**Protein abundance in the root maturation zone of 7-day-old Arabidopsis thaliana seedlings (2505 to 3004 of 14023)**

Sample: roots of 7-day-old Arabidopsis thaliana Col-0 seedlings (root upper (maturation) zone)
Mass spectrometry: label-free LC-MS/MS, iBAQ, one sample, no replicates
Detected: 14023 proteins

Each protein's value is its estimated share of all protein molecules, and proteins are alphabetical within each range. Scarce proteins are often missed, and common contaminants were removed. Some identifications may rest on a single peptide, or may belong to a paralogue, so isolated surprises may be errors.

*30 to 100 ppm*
gene,description
2ODDC23.1,Homoarginine-6-hydroxylase 2-ODD-C23.1
4CLL5,Peroxisomal OPC-8:0-CoA ligase 1
AAE1,Butanoate--CoA ligase AAE1
AAE5,"Probable acyl-activating enzyme 5, peroxisomal"
ABCB25,"ABC transporter B family member 25, mitochondrial"
ABCG37,ABC transporter G family member 37
ABCI7,"Protein ABCI7, chloroplastic"
ACA1,Calcium-transporting ATPase 1
ACA2,"Calcium-transporting ATPase 2, plasma membrane-type"
ACA7,"Putative calcium-transporting ATPase 7, plasma membrane-type"
ACT11,Actin-11
ADK,"Adenylate kinase 1, chloroplastic"
ADT5,"Arogenate dehydratase 5, chloroplastic"
AER,NADPH-dependent oxidoreductase 2-alkenal reductase
AGD9,Probable ADP-ribosylation factor GTPase-activating protein AGD9
AGM2,Arabinogalactan O-methyltransferase 2
AHL13,AT-hook motif nuclear-localized protein 13
AHL23,AT-hook motif nuclear-localized protein 23
AK1,"Aspartokinase 1, chloroplastic"
ALDH22A1,Aldehyde dehydrogenase 22A1
ALIS3,ALA-interacting subunit 3
ALY4,THO complex subunit 4D
AMT1-2,Ammonium transporter 1 member 2
APUM2,Pumilio homolog 2
APUM24,Pumilio homolog 24
APY2,Apyrase 2
ARA1,L-arabinokinase
ASE1,"Amidophosphoribosyltransferase 1, chloroplastic"
ASP4,"Aspartate aminotransferase, cytoplasmic isozyme 2"
At1g02080,Uncharacterized protein At1g02080
At1g03350,BSD domain-containing protein
At1g03900,Uncharacterized protein At1g03900
At1g04290,(thale cress) hypothetical protein
At1g04430,Probable methyltransferase PMT8
At1g06650,1-aminocyclopropane-1-carboxylate oxidase homolog 3
At1g06900,Nardilysin-like
At1g07210,Small ribosomal subunit protein bS18c
At1g09870,Multiple inositol polyphosphate phosphatase 1
At1g10580,Pre-mRNA-processing factor 17
At1g12200,Flavin-containing monooxygenase FMO GS-OX-like 2
At1g14710,(thale cress) hypothetical protein
At1g16860,Uncharacterized membrane protein At1g16860
At1g17620,(thale cress) hypothetical protein
At1g19110,Inter-alpha-trypsin inhibitor heavy chain-like protein
At1g21065,Uncharacterized protein At1g21065
At1g21630,Calcium-binding EF hand family protein
At1g23750,F5O8.30 protein
AT1G25211,
AT1G25260,
At1g26450,Carbohydrate-binding X8 domain-containing protein
At1g26690,Transmembrane emp24 domain-containing protein p24delta9
At1g26740,Large ribosomal subunit protein bL32m
At1g29040,50S ribosomal protein L34
At1g29320,At1g29320
At1g30720,Berberine bridge enzyme-like 10
At1g33680,KH domain-containing protein
At1g44835,YbaK/aminoacyl-tRNA synthetase-associated domain-containing protein
At1g47970,At1g47970
At1g51160,Trafficking protein particle complex subunit
At1g54220,"Dihydrolipoyllysine-residue acetyltransferase component 3 of pyruvate dehydrogenase complex, mitochondrial"
At1g59710,Actin cross-linking protein (DUF569)
At1g64850,At1g64850/F13O11_15
At1g65030,At1g65030
At1g66180,Peptidase A1 domain-containing protein
At1g66530,"Arginine--tRNA ligase, cytoplasmic"
At1g67280,"Probable lactoylglutathione lyase, chloroplastic"
At1g69030,BSD domain-containing protein
At1g75170,Sec14p-like phosphatidylinositol transfer family protein
At1g75300,At1g75300
At1g80480,CobW C-terminal domain-containing protein
At1g80930,At1g80930/F23A5_23
At2g01410,NHL domain-containing protein
At2g02050,NADH dehydrogenase [ubiquinone] 1 beta subcomplex subunit 7
At2g02400,NAD(P)-binding Rossmann-fold superfamily protein
At2g04170,TRAF-like family protein
AT2G04280,
At2g07360,Uncharacterized protein At2g07360
At2g17340,Damage-control phosphatase At2g17340
AT2G18740,
At2g18900,Uncharacterized protein At2g18900
At2g22795,Uncharacterized protein
At2g25950,PITH domain protein (DUF1000)
At2g27000,CYP705A8
At2g29340,Tropinone reductase homolog At2g29340
At2g30930,Expressed protein
At2g34810,Berberine bridge enzyme-like 16
At2g34970,Translation initiation factor eIF2B subunit epsilon
At2g35790,(thale cress) hypothetical protein
At2g37470,Histone H2B.4
At2g38710,Uncharacterized protein At2g38710
At2g38770,Uncharacterized protein At2g38770
At2g39420,Putative phospholipase
At2g39530,CASP-like protein 4D1
At2g44640,Expressed protein
AT2G45730,
At3g01930,Major facilitator superfamily protein
At3g02650,Small ribosomal subunit protein mS80 (rPPR6)
At3g02740,Peptidase A1 domain-containing protein
At3g02900,Low-density receptor-like protein
At3g05230,Signal peptidase complex subunit 3A
At3g07300,Translation initiation factor eIF2B subunit beta
At3g07470,DUF538 family protein
At3g07568,(thale cress) hypothetical protein
AT3G07750,
At3g08943,ARM repeat superfamily protein
At3g11230,Protein yippee-like At3g11230
At3g11930,UspA domain-containing protein
At3g13150,Pentatricopeptide repeat-containing protein At3g13150
At3g16760,At3g16760
At3g16850,Pectin lyase-like superfamily protein
At3g17770,At3g17770
At3g22520,DUF7081 domain-containing protein
At3g22860,Eukaryotic translation initiation factor 3 subunit C
At3g23325,Uncharacterized protein At3g23325
At3g24670,Probable pectate lyase 10
At3g25150,AT3g25150/MJL12_9
At3g25210,"Pentatricopeptide repeat-containing protein At3g25210, mitochondrial"
At3g25545,AT3g25550/MWL2_17
At3g28720,(thale cress) hypothetical protein
At3g30841,Metalloenzyme domain-containing protein
At3g46220,E3 UFM1-protein ligase 1 homolog
At3g48410,Alpha/beta-Hydrolases superfamily protein
At3g50300,HXXXD-type acyl-transferase family protein
At3g50520,Phosphoglycerate mutase-like protein 4
At3g51130,PHAF1 protein At3g51130
At3g51890,Clathrin light chain 3
At3g52470,(thale cress) hypothetical protein
At3g52920,Uncharacterized protein At3g52920
At3g53100,GDSL esterase/lipase At3g53100
At3g53650,Histone H2B.8
At3g55140,Pectate lyase
AT3G57220,
At3g59020,Importin beta-like SAD2 homolog
At3g59980,(thale cress) hypothetical protein
At3g62790,NADH dehydrogenase [ubiquinone] iron-sulfur protein 5-B
At4g02360,T14P8.17
At4g02480,Uncharacterized protein At4g02480
At4g08350,Putative transcription elongation factor SPT5 homolog 1
At4g10050,Protein phosphatase methylesterase 1
At4g10280,(thale cress) hypothetical protein
At4g12340,AT4g12340/T4C9_180
At4g13350,Uncharacterized protein AT4g13350
At4g15520,tRNA/rRNA methyltransferase SpoU type domain-containing protein
At4g16180,Uncharacterized protein
At4g18465,Probable pre-mRNA-splicing factor ATP-dependent RNA helicase DEAH9
At4g18930,Cyclic phosphodiesterase
At4g20150,Excitatory amino acid transporter
At4g21110,AT4g21110/F7J7_50
At4g22530,S-adenosyl-L-methionine-dependent methyltransferases superfamily protein
At4g26210,Copia-like retroelement pol polyprotein
At4g26620,Sucrase-like protein
At4g27270,Probable NAD(P)H dehydrogenase (quinone) FQR1-like 1
At4g28450,DDB1- and CUL4-associated factor 13
At4g28480,DNAJ heat shock family protein
At4g29490,Xaa-Pro dipeptidase
At4g33400,Dem-like protein
At4g34215,Probable carbohydrate esterase At4g34215
At4g34412,At4g34412
At4g35360,Pantothenate kinase
At4g37190,Protein misato homolog 1
At4g39680,SAP domain-containing protein
At4g40042,Signal peptidase complex subunit 1
At5g01010,Uncharacterized protein At5g01010
At5g01210,AT5g01210/F7J8_190
At5g01390,J domain-containing protein
At5g02240,Uncharacterized protein At5g02240
At5g02740,Uncharacterized protein At5g02740
At5g03700,PAN domain-containing protein At5g03700
AT5G06260,
At5g10460,At5g10460
At5g10770,Aspartyl protease family protein At5g10770
At5g11280,(thale cress) hypothetical protein
At5g12110,Elongation factor 1-beta 1
At5g13200,GEM-like protein 5
At5g14170,SWI/SNF complex component SNF12 homolog
At5g15610,Uncharacterized protein At5g15610
At5g15810,tRNA (guanine(26)-N(2))-dimethyltransferase 1
At5g16010,3-oxo-5-alpha-steroid 4-dehydrogenase family protein
AT5G16550,
At5g19050,Uncharacterized protein
AT5G19290,
At5g19370,"Rhodanese-like/PpiC domain-containing protein 12, chloroplastic"
At5g22480,Zinc finger ZPR1-type domain-containing protein
At5g24260,At5g24260
At5g24460,Uncharacterized protein
At5g24760,Alcohol dehydrogenase-like 6
At5g28740,Uncharacterized protein
At5g35180,ENHANCED DISEASE RESISTANCE protein (DUF1336)
AT5G35430,
AT5G39600,
At5g42570,Endoplasmic reticulum transmembrane protein
At5g45590,(thale cress) hypothetical protein
At5g46070,Uncharacterized protein At5g46070
At5g49555,Pyridine nucleotide-disulfide oxidoreductase domain-containing protein 2
AT5G51400,
At5g52580,TBC1 domain family member 15
AT5G57860,
At5g57950,PDZ domain-containing protein
At5g58030,Trafficking protein particle complex subunit
At5g60460,Protein transport protein Sec61 subunit beta
AT5G62720,
At5g64380,fructose-bisphosphatase
At5g64430,At5g64430
At5g64460,Phosphoglycerate mutase-like protein 1
At5g66290,BLOC-1-related complex subunit 5
At5g66590,(thale cress) hypothetical protein
ATEXO70D2,
ATG3,Autophagy-related protein 3
ATJ15,Chaperone protein dnaJ 15
ATS3B,Embryo-specific protein ATS3B
BGAL10,Beta-galactosidase 10
BGLU42,Beta-glucosidase 42
BGLU46,Beta-glucosidase 46
BIG3,Brefeldin A-inhibited guanine nucleotide-exchange protein 3
BIO2,"Biotin synthase, mitochondrial"
BOLA2,Protein BOLA2
BSK5,Serine/threonine-protein kinase BSK5
BSK7,Serine/threonine-protein kinase BSK7
BSL1,Serine/threonine-protein phosphatase BSL1
BSL2,Serine/threonine-protein phosphatase BSL2
BT1,"Adenine nucleotide transporter BT1, chloroplastic/mitochondrial"
BXL6,Probable beta-D-xylosidase 6
CAR7,Protein C2-DOMAIN ABA-RELATED 7
CAR8,Protein C2-DOMAIN ABA-RELATED 8
CARK1,Receptor-like cytoplasmic kinase 1
CASP3,Casparian strip membrane protein 3
CBC2,Serine/threonine-protein kinase 52
CCR4-1,Carbon catabolite repressor protein 4 homolog 1
CEL1,Endoglucanase 8
CESA3,Cellulose synthase A catalytic subunit 3 [UDP-forming]
CFIS2,Pre-mRNA cleavage factor Im 25 kDa subunit 2
CGR3,Probable pectin methylesterase CGR3
CID11,Polyadenylate-binding protein-interacting protein 11
CKA2,Casein kinase II subunit alpha-2
CKA4,"Casein kinase II subunit alpha-4, chloroplastic"
CLC-B,Chloride channel protein CLC-b
CLPP5,"ATP-dependent Clp protease proteolytic subunit 5, chloroplastic"
CML50,Probable calcium-binding protein CML50
COB,Protein COBRA
COQ3,"Ubiquinone biosynthesis O-methyltransferase, mitochondrial"
CPEFG,"Elongation factor G, chloroplastic"
CPN10-2,"10 kDa chaperonin 2, chloroplastic"
CpNIFS3,"Probable L-cysteine desulfhydrase, chloroplastic"
CPSF73-I,Cleavage and polyadenylation specificity factor subunit 3-I
CRRSP55,Cysteine-rich repeat secretory protein 55
CRWN4,Protein CROWDED NUCLEI 4
CSN3,COP9 signalosome complex subunit 3
CSN6A,COP9 signalosome complex subunit 6a
CSY3,"Citrate synthase 3, peroxisomal"
CuAOgamma2,Amine oxidase [copper-containing] gamma 2
CUL1,Cullin-1
CYC1-2,"Cytochrome c1 2, heme protein, mitochondrial"
CYP21-4,Peptidyl-prolyl cis-trans isomerase CYP21-4
CYP86A1,Cytochrome P450 86A1
CYSD1,Bifunctional L-3-cyanoalanine synthase/cysteine synthase D1
DCI1,"Delta(3,5)-Delta(2,4)-dienoyl-CoA isomerase, peroxisomal"
DEX1,Protein DEFECTIVE IN EXINE FORMATION 1
DF1,Trihelix transcription factor DF1
DFRA,Dihydroflavonol 4-reductase
DHNAT1,"1,4-dihydroxy-2-naphthoyl-CoA thioesterase 1"
DIR19,Dirigent protein 19
DIT1,"Dicarboxylate transporter 1, chloroplastic"
DIT2-1,"Dicarboxylate transporter 2.1, chloroplastic"
DJ1F,DJ-1 protein homolog F
DRP2A,Dynamin-2A
DRP3A,Dynamin-related protein 3A
DRP3B,Dynamin-related protein 3B
DRT101,Phosphoacetylglucosamine mutase
DTX35,Protein DETOXIFICATION 35
DXR,"1-deoxy-D-xylulose 5-phosphate reductoisomerase, chloroplastic"
E1-BETA-2,"Pyruvate dehydrogenase E1 component subunit beta-3, chloroplastic"
EBP2,Probable rRNA-processing protein EBP2 homolog
ECI3,Enoyl-CoA delta isomerase 3
ECT3,YTH domain-containing protein ECT3
EIF(ISO)4G2,Eukaryotic translation initiation factor isoform 4G-2
EIN2,Ethylene-insensitive protein 2
EMB1187,Probable ethanolamine kinase
EPSIN2,Clathrin interactor EPSIN 2
ERF1-1,Eukaryotic peptide chain release factor subunit 1-1
EXO84B,Exocyst complex component EXO84B
EXPA11,Expansin-A11
EXPA14,Expansin-A14
FACE1,CAAX prenyl protease 1 homolog
FAHD1,"Oxaloacetate tautomerase FAHD1, mitochondrial"
FAP1,Fatty-acid-binding protein 1
FATA2,"Oleoyl-acyl carrier protein thioesterase 2, chloroplastic"
FER1,"Ferritin-1, chloroplastic"
FIP1,GEM-like protein 1
FKFBP,"6-phosphofructo-2-kinase/fructose-2,6-bisphosphatase"
FLA10,Fasciclin-like arabinogalactan protein 10
FOX2,Berberine bridge enzyme-like 4
FREE1,Protein FREE1
FTSZ1,"Cell division protein FtsZ homolog 1, chloroplastic"
FUC95A,Alpha-L-fucosidase 2
GAE6,UDP-glucuronate 4-epimerase 6
GAPCP2,"Glyceraldehyde-3-phosphate dehydrogenase GAPCP2, chloroplastic"
GB1,Guanine nucleotide-binding protein subunit beta
GB210,Nuclear pore complex protein GP210
GEBPL,GLABROUS1 enhancer-binding protein-like
GFA2,"Chaperone protein dnaJ GFA2, mitochondrial"
GGAT2,Glutamate--glyoxylate aminotransferase 2
GLCAK1,Glucuronokinase 1
GLTP1,Glycolipid transfer protein 1
GMT1,Glycosylinositol phosphorylceramide mannosyl transferase 1
GNTI,"Alpha-1,3-mannosyl-glycoprotein 2-beta-N-acetylglucosaminyltransferase"
GPP1,"(DL)-glycerol-3-phosphatase 1, mitochondrial"
GRF9,14-3-3-like protein GF14 mu
GSA1,"Glutamate-1-semialdehyde 2,1-aminomutase 1, chloroplastic"
GSTL3,Glutathione S-transferase L3
GSTU1,Glutathione S-transferase U1
GSTU17,Glutathione S-transferase U17
GSTU26,Glutathione S-transferase U26
GYRA,"DNA gyrase subunit A, chloroplastic/mitochondrial"
GYRBM,"DNA gyrase subunit B, mitochondrial"
HEN2,DExH-box ATP-dependent RNA helicase DExH10
HEXO1,Beta-hexosaminidase 1
HPAT1,Hydroxyproline O-arabinosyltransferase 1
HXK2,Hexokinase-2
IGMT1,Indole glucosinolate O-methyltransferase 1
IGPS,"Indole-3-glycerol phosphate synthase, chloroplastic"
IMPA4,Importin subunit alpha-4
INVB,Probable alkaline/neutral invertase B
IQD31,Protein IQ-DOMAIN 31
ISU1,Iron-sulfur cluster assembly protein 1
JAR1,Jasmonoyl--L-amino acid synthetase JAR1
KIN13B,Kinesin-like protein KIN-13B
LARP1A,La-related protein 1A
LARP6A,La-related protein 6A
LARP6B,La-related protein 6B
LAX3,Auxin transporter-like protein 3
LIF2,Heterogeneous nuclear ribonucleoprotein Q
LRS1,
LSG1-2,GTPase LSG1-2
LTP2,Non-specific lipid-transfer protein 2
LUH,Transcriptional corepressor LEUNIG_HOMOLOG
MAM1,"Methylthioalkylmalate synthase 1, chloroplastic"
MAP65-1,65-kDa microtubule-associated protein 1
MCCA,"Methylcrotonoyl-CoA carboxylase subunit alpha, mitochondrial"
MES9,Methylesterase 9
MFDX2,"Adrenodoxin-like protein 2, mitochondrial"
Mge1,"GrpE protein homolog 1, mitochondrial"
MIRO2,Mitochondrial Rho GTPase 2
MKK1,Mitogen-activated protein kinase kinase 1
MKK2,Mitogen-activated protein kinase kinase 2
MORF1,"Multiple organellar RNA editing factor 1, mitochondrial"
MPK3,Mitogen-activated protein kinase 3
MPK8,Mitogen-activated protein kinase 8
MSRA1,Peptide methionine sulfoxide reductase A1
MSRB3,Peptide methionine sulfoxide reductase B3
MTP1,Metal tolerance protein 1
MTX1,Mitochondrial outer membrane import complex protein METAXIN
MUB3,Membrane-anchored ubiquitin-fold protein 3
MVD2,"Diphosphomevalonate decarboxylase MVD2, peroxisomal"
NAGK,"Acetylglutamate kinase, chloroplastic"
NIFU4,"NifU-like protein 4, mitochondrial"
NLP2,"Deaminated glutathione amidase, chloroplastic/cytosolic"
NPF6.3,Protein NRT1/ PTR FAMILY 6.3
NRPB1,DNA-directed RNA polymerase II subunit RPB1
NRPB2,DNA-directed RNA polymerase II subunit 2
NRPB5A,DNA-directed RNA polymerases II and IV subunit 5A
NUG2,Nuclear/nucleolar GTPase 2
NUP155,Nuclear pore complex protein NUP155
OEP64,"Outer envelope protein 64, chloroplastic"
P4H1,Prolyl 4-hydroxylase 1
P58IPK,DnaJ protein P58IPK homolog
PAB5,Polyadenylate-binding protein 5
PAE12,Pectin acetylesterase 12
PAO5,Probable polyamine oxidase 5
PAP2,"Probable plastid-lipid-associated protein 2, chloroplastic"
PATL6,Patellin-6
PCBER1,Phenylcoumaran benzylic ether reductase 1
PDS5A,Sister chromatid cohesion protein PDS5 homolog A
PDX2,Probable pyridoxal 5'-phosphate synthase subunit PDX2
PERK1,Proline-rich receptor-like protein kinase PERK1
PES,Pescadillo homolog
PEX14,Peroxisomal membrane protein PEX14
PGLP2,Phosphoglycolate phosphatase 2
PHF1,SEC12-like protein 1
PHS1,Alpha-glucan phosphorylase 1
PIMT1,Protein-L-isoaspartate O-methyltransferase 1
PMDH2,"Malate dehydrogenase 2, peroxisomal"
PME35,Probable pectinesterase/pectinesterase inhibitor 35
PME46,Probable pectinesterase/pectinesterase inhibitor 46
PP2A8,Protein PHLOEM PROTEIN 2-LIKE A8
PP2AB2,Serine/threonine protein phosphatase 2A 55 kDa regulatory subunit B beta isoform
PPOX2,"Protoporphyrinogen oxidase 2, chloroplastic/mitochondrial"
PSD3,Phosphatidylserine decarboxylase proenzyme 3
PTEN2A,"Phosphatidylinositol 3,4,5-trisphosphate 3-phosphatase and protein-tyrosine-phosphatase PTEN2A"
PUB1,Probable ubiquitin conjugation factor E4
PUMP5,Mitochondrial uncoupling protein 5
PUR2,"Phosphoribosylamine--glycine ligase, chloroplastic"
PUX10,Plant UBX domain-containing protein 10
PUX4,Plant UBX domain-containing protein 4
PYL2,Abscisic acid receptor PYL2
QS,"Quinolinate synthase, chloroplastic"
QUA3,Probable pectin methyltransferase QUA3
RABA1B,Ras-related protein RABA1b
RABE1A,Ras-related protein RABE1a
RABF2B,Ras-related protein RABF2b
RABG3A,Ras-related protein RABG3a
RABG3E,Ras-related protein RABG3e
RCE1,NEDD8-conjugating enzyme Ubc12
RDL2,Probable cysteine protease RDL2
RDM16,Protein RDM16
RE,"Protein RETICULATA, chloroplastic"
REP,Rab escort protein 1
RH14,DEAD-box ATP-dependent RNA helicase 14
RH37,DEAD-box ATP-dependent RNA helicase 37
RH6,DEAD-box ATP-dependent RNA helicase 6
RHM3,"Trifunctional UDP-glucose 4,6-dehydratase/UDP-4-keto-6-deoxy-D-glucose 3,5-epimerase/UDP-4-keto-L-rhamnose-reductase RHM3"
RIBA1,"Bifunctional riboflavin biosynthesis protein RIBA 1, chloroplastic"
RLK902,Probable inactive receptor kinase RLK902
RNS2,Ribonuclease 2
rpl16,Large ribosomal subunit protein uL16c
RPL18AD,Large ribosomal subunit protein eL20w
RPL2-C,"Large ribosomal subunit protein uL2my, C-terminal part"
RPL24A,Large ribosomal subunit protein eL24z
RPN1B,26S proteasome non-ATPase regulatory subunit 2 homolog B
RPN9B,26S proteasome non-ATPase regulatory subunit 13 homolog B
RPP1C,Large ribosomal subunit protein P1y
RPP2E,Large ribosomal subunit protein P2v
RPS12,Small ribosomal subunit protein uS12m
RPS15D,Small ribosomal subunit protein uS19x
RPS16-2,Small ribosomal subunit protein bS16m/bS16c
RPS16B,Small ribosomal subunit protein uS9y
RPS2D,Small ribosomal subunit protein uS5w
RRP41L,Exosome complex component RRP41-like
RRP5,rRNA biogenesis protein RRP5
SARD4,Protein SAR DEFICIENT 4
SAT3,"Serine acetyltransferase 3, mitochondrial"
SCL30,Serine/arginine-rich SC35-like splicing factor SCL30
SCPL24,Serine carboxypeptidase 24
SCPL26,Serine carboxypeptidase-like 26
SCPL48,Serine carboxypeptidase-like 48
SDH2-2,"Succinate dehydrogenase [ubiquinone] iron-sulfur subunit 2, mitochondrial"
SDP6,"Glycerol-3-phosphate dehydrogenase SDP6, mitochondrial"
SEC221,25.3 kDa vesicle transport protein SEC22-1
SEC24C,Protein transport protein SEC24 C
SEC61G2,
SEOB,Protein SIEVE ELEMENT OCCLUSION B
SH3P2,SH3 domain-containing protein 2
sks16,
SPMS,Spermine synthase
SPP1,Probable sucrose-phosphatase 1
SPT16,FACT complex subunit SPT16
SPT6,Transcription elongation factor SPT6 homolog
SR45,Serine/arginine-rich splicing factor SR45
SRK2A,Serine/threonine-protein kinase SRK2A
SSL5,Protein STRICTOSIDINE SYNTHASE-LIKE 5
SSL7,Protein STRICTOSIDINE SYNTHASE-LIKE 7
STY17,Serine/threonine-protein kinase STY17
SULTR1;2,Sulfate transporter 1.2
SUMO2,Small ubiquitin-related modifier 2
SUN1,SUN domain-containing protein 1
SYNC3,"Asparagine--tRNA ligase, cytoplasmic 3"
SYP121,Syntaxin-121
TFIIB1,Transcription initiation factor IIB-1
TGD2,"Protein TRIGALACTOSYLDIACYLGLYCEROL 2, chloroplastic"
TGD5,"Protein TRIGALACTOSYLDIACYLGLYCEROL 5, chloroplastic"
THI1,"Thiamine thiazole synthase, chloroplastic"
TIM9,Mitochondrial import inner membrane translocase subunit TIM9
TIP41L,TIP41-like protein
TMK4,Receptor-like kinase TMK4
TOC159,"Translocase of chloroplast 159, chloroplastic"
TOL3,TOM1-like protein 3
TOL9,TOM1-like protein 9
TOM6,Mitochondrial import receptor subunit TOM6 homolog
TOM7-1,Mitochondrial import receptor subunit TOM7-1
TOPP1,Serine/threonine-protein phosphatase PP1 isozyme 1
TOPP2,Serine/threonine-protein phosphatase PP1 isozyme 2
TPR1,
TPS27,
TRM9,tRNA (carboxymethyluridine(34)-5-O)-methyltransferase
TS2,"Threonine synthase 2, chloroplastic"
TT9,Protein TRANSPARENT TESTA 9
U2A',U2 small nuclear ribonucleoprotein A'
U2AF35B,Splicing factor U2af small subunit B
U2AF65B,Splicing factor U2af large subunit B
UBC7,Ubiquitin-conjugating enzyme E2 7
UBP1A,Oligouridylate-binding protein 1A
UGE1,Bifunctional UDP-glucose 4-epimerase and UDP-xylose 4-epimerase 1
UGGT,UDP-glucose:glycoprotein glucosyltransferase
UGT71C3,UDP-glycosyltransferase 71C3
UGT72E2,UDP-glycosyltransferase 72E2
UGT75D1,UDP-glycosyltransferase 75D1
UGT79B2,UDP-glycosyltransferase 79B2
UGT84A2,UDP-glycosyltransferase 84A2
UPL2,E3 ubiquitin-protein ligase UPL2
URE,Urease
USP,UDP-sugar pyrophosphorylase
VAMP714,Vesicle-associated membrane protein 714
VCL1,Protein VACUOLELESS1
VIK,Serine/threonine-protein kinase VIK
VPS11,Vacuolar protein-sorting-associated protein 11 homolog
WAV2,Alpha/beta hydrolase domain-containing protein WAV2
WLIM2B,LIM domain-containing protein WLIM2b
XI-K,Myosin-17
XRN3,5'-3' exoribonuclease 3
XTH14,Xyloglucan endotransglucosylase/hydrolase protein 14
XXT2,Xyloglucan 6-xylosyltransferase 2